PC 20:1_20:4

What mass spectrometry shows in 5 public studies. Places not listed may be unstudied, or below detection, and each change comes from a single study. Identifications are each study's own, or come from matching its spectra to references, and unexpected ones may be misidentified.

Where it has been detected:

* kidney marrow (Danio rerio) [1 study]
* platelets (Homo sapiens) [1 study]
* gingiva (Homo sapiens) [1 study]
* tear fluid (Mus musculus) [1 study]
* liver (Mus musculus) [1 study]